## PC 17:1_18:1

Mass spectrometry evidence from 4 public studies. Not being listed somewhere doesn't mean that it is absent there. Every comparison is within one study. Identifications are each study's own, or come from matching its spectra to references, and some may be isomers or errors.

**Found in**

  blood serum (Homo sapiens)	1 study
  SH-SY5Y cells (Homo sapiens)	1 study
  blood plasma (Mus musculus)	1 study

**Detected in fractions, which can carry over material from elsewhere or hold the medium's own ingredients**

  flight muscle, mitochondria (Drosophila melanogaster)	1 study